Grain metabolite differences between Amaranthus cruentus cultivars Hopi Red Dye and Golden Giant

Mature grains of two Amaranthus cruentus cultivars were compared by untargeted liquid chromatography–tandem mass spectrometry. Hopi Red Dye is a deeply red-pigmented amaranth grown as a dye plant and is the test cultivar; Golden Giant, a pale-grained cultivar with golden seed heads, is the reference. The grain came from commercial seed stock and was profiled directly.

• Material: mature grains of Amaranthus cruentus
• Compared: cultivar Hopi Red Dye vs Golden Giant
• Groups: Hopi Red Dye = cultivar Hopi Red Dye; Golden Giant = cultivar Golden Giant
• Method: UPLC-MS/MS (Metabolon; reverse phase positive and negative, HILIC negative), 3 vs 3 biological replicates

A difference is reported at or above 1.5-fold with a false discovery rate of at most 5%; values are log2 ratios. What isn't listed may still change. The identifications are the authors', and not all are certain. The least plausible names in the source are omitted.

Of 290 compounds tested, 46 were higher and 47 lower in “Hopi Red Dye” than in “Golden Giant”.

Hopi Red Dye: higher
• 4-Hydroxycinnamic acid; +2.4, 3/3 agree
• Gentisic acid 5-glucoside; +2.4, 3/3 agree
• N6-Acetyllysine; +2.0, 3/3 agree
• N5-Acetylornithine; +2.0, 3/3 agree
• Dopamine; +2.0, 3/3 agree
• Nicotianamine; +1.8, 3/3 agree
• AMP; +1.7, 2/2 agree
• Lyxonic acid; +1.7, 3/3 agree
• Indole-3-carboxaldehyde; +1.7, 3/3 agree
• Ferulic acid; +1.6, 3/3 agree
• LPI 18:0; +1.6, 3/3 agree
• PC 16:0_18:2;O (tentative); +1.4, 3/3 agree
• Glycerophosphoinositol (tentative); +1.4, 3/3 agree
• 3-Hydroxyhexadecanoic acid; +1.3, 3/3 agree
• Phosphocholine; +1.3, 3/3 agree
• LPC 18:2; +1.2, 3/3 agree
• Methylsuccinic acid; +1.2, 3/3 agree
• gamma-Glu-Cys; +1.2, 3/3 agree
• 4-Guanidinobutanoic acid; +1.2, 3/3 agree
• Glycerophosphoglycerol; +1.1, 3/3 agree
• 2-Isopropylmalic acid; +1.0, 3/3 agree
• Docosanedioic acid; +1.0, 3/3 agree
• LPE 18:1; +1.0, 3/3 agree
• Succinic acid; +1.0, 3/3 agree
• N-Acetylglutamic acid; +1.0, 3/3 agree
• LPI 16:0; +1.0, 3/3 agree
• 4-Hydroxybenzoic acid; +1.0, 3/3 agree
• Glutathione; +0.9, 3/3 agree
• Abscisic acid; +0.9, 3/3 agree
• LPI 18:2 (tentative); +0.9, 3/3 agree
• Malonic acid; +0.9, 3/3 agree
• Galactosylglycerol; +0.8, 3/3 agree
• Linoleoyl ethanolamide; +0.8, 3/3 agree
• LPC 18:1; +0.8, 3/3 agree
• 2-Pyrrolidinone; +0.8, 3/3 agree
• Aspartic acid; +0.8, 3/3 agree
• Fumaric acid; +0.8, 3/3 agree
• Maleic acid; +0.8, 3/3 agree
• LPS 18:2 (tentative); +0.8, 3/3 agree
• 2-Oxoglutaric acid; +0.8, 3/3 agree
• DG 18:0_18:2 (tentative); +0.7, 3/3 agree
• Glycerophosphocholine; +0.7, 3/3 agree
• Octadecadienedioic acid (tentative); +0.7, 3/3 agree
• myo-Inositol; +0.7, 3/3 agree
• PI 18:2_18:2 (tentative); +0.6, 3/3 agree
• Octadecenedioic acid; +0.6, 3/3 agree

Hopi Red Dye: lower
• Nicotinic acid; -3.4, 3/3 agree
• N-Acetylarginine; -2.9, 2/2 agree
• Mannitol or Sorbitol; -2.5, 3/3 agree
• Gluconic acid; -2.4, 3/3 agree
• Glucose; -2.1, 3/3 agree
• Fructoselysine; -2.0, 2/2 agree
• Arabitol or Xylitol; -1.9, 3/3 agree
• N6,N6,N6-Trimethyllysine; -1.7, 3/3 agree
• 1-Methyladenine; -1.6, 2/2 agree
• Adenine; -1.6, 3/3 agree
• Urea; -1.4, 3/3 agree
• Indole-3-carboxylic acid; -1.3, 2/2 agree
• Galactonic acid; -1.3, 3/3 agree
• 1-Methyladenosine; -1.3, 3/3 agree
• 3-Hydroxy-3-methylglutaric acid; -1.3, 3/3 agree
• 4-Amino-5-hydroxymethyl-2-methylpyrimidine; -1.3, 3/3 agree
• Imidazoleacetic acid; -1.3, 3/3 agree
• Cytidine; -1.2, 3/3 agree
• Fructose; -1.2, 3/3 agree
• Cysteine-glutathione disulfide; -1.2, 2/2 agree
• Mannonic acid (tentative); -1.1, 3/3 agree
• Histidine; -1.1, 3/3 agree
• Ribonic acid; -1.1, 3/3 agree
• 9,10-DiHOME; -1.0, 3/3 agree
• DGDG 18:3_18:3; -1.0, 3/3 agree
• Cysteine; -0.9, 3/3 agree
• PA 16:0_18:2 (tentative); -0.9, 3/3 agree
• DG 18:1_18:1 (tentative); -0.9, 3/3 agree
• 2'-O-Methyluridine; -0.9, 3/3 agree
• MGDG 18:2_18:3 (tentative); -0.8, 3/3 agree
• Xanthosine; -0.8, 3/3 agree
• LPC 18:2 (tentative); -0.8, 3/3 agree
• Glutathione disulfide; -0.8, 3/3 agree
• Lysine; -0.8, 3/3 agree
• LPE 18:1 (tentative); -0.8, 3/3 agree
• Sulfate (tentative); -0.8, 3/3 agree
• Maltitol or Lactitol or Cellobiitol or Palatinitol; -0.8, 3/3 agree
• Arginine; -0.7, 3/3 agree
• LPC 18:1 (tentative); -0.7, 3/3 agree
• Pseudouridine; -0.7, 3/3 agree
• Thymidine; -0.6, 3/3 agree
• Cytosine; -0.6, 3/3 agree
• Azelaic acid; -0.6, 3/3 agree
• Pyroglutamic acid; -0.6, 3/3 agree
• Alanine; -0.6, 3/3 agree
• 3-Indoleglyoxylic acid; -0.6, 3/3 agree
• Guanosine; -0.6, 3/3 agree

Hopi Red Dye grain is richer in phenolic acids such as 4-hydroxycinnamic and ferulic acid and in several lysophospholipids. It has less free glucose, fructose and several sugar alcohols, and much less nicotinic acid. Both seed lots were bought commercially, so growing conditions of the mother plants may add to the genetic differences.